## Metabolites identified in lamb (Ovis aries) serum by negative-mode reverse-phase LC-MS

Blood serum was collected from lambs in a feeding study that compared unsupplemented animals with lambs given a supplement by two different routes. The list is from untargeted reverse-phase liquid chromatography–mass spectrometry in negative ion mode and pools the metabolite names reported across all animals. Negative mode mainly picks up acidic compounds such as organic acids, conjugates and sulfates.

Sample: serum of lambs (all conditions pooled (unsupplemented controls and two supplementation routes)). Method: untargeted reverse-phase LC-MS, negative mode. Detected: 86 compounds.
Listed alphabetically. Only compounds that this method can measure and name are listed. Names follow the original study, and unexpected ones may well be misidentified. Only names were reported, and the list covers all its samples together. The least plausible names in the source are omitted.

  2-Hydroxyisobutyric acid
  2-Hydroxyisocaproic acid
  2-Oxoglutaric acid
  3,4-Dihydroxybutyric acid
  3-(3-Hydroxyphenyl)propanoic acid
  3-(3-Hydroxyphenyl)propionic acid sulfate
  3-Hydroxy-3-methylglutaric acid
  3-Hydroxybutyric acid
  3-Hydroxydecanoic acid
  3-Hydroxydodecanoic acid
  3-Hydroxyhexadecanoic acid
  3-Hydroxymyristic acid
  3-Hydroxyoctanoic acid
  4-Acetamidobutanoic acid
  4-Ethylphenyl sulfate
  4-Hydroxybenzoic acid sulfate
  4-Hydroxyhippuric acid
  9,10,13-Trihydroxystearic acid
  9,10-Dihydroxy-12-octadecenoic acid
  Acetylglycine
  Aconitic acid
  Allantoin
  Azelaic acid
  Benzoic acid
  Bilirubin
  Chenodeoxycholic acid
  Cinnamoylglycine
  Citric acid
  Citrulline
  Deoxyinosine
  Deoxyuridine
  Desaminotyrosine
  Dodecanedioic acid
  Enterolactone glucuronide
  gamma-Glu-Leu
  Glucose
  Glutamine
  Glutaric acid
  Glyceric acid
  Glycine
  Glycocholic acid
  Glycolic acid
  Guaiacol sulfate
  Guanosine
  Hexadecanedioic acid
  Hexanoylglycine
  Hippuric acid
  Hydroxyproline
  Hypoxanthine
  Indoleacetylglycine
  Indolelactic acid
  Indoxyl sulfate
  Isobutyrylglycine
  Isovalerylglycine
  Lactic acid
  LPC 18:2
  LPC 18:3
  LPE 16:0
  LPE 18:2
  Malic acid
  N-Acetylaspartic acid
  N-Acetylornithine
  Octadecanedioic acid
  Oxalic acid
  p-Cresol glucuronide
  p-Cresol sulfate
  Phenol sulfate
  Phenylalanine
  Pseudouridine
  Pyruvic acid
  Quinic acid
  Sebacic acid
  SM 34:1;O2
  Suberic acid
  Suberylglycine
  Succinic acid
  Tetradecanedioic acid
  Threonic acid
  Tiglylglycine
  Tryptophan
  Tyrosine
  Undecanedioic acid
  Uric acid
  Uridine
  Xanthine
  Xanthosine

Many of the names are microbial or plant-derived aromatic compounds and their host conjugates, including hippuric acid, phenol sulfate, p-cresol sulfate, guaiacol sulfate, 4-ethylphenyl sulfate, quinic acid and enterolactone glucuronide. This fits ruminants, whose rumen and gut microbes break down plant phenolics and lignans from the diet. Several TCA cycle intermediates, medium-chain 3-hydroxy fatty acids and dicarboxylic acids were also detected.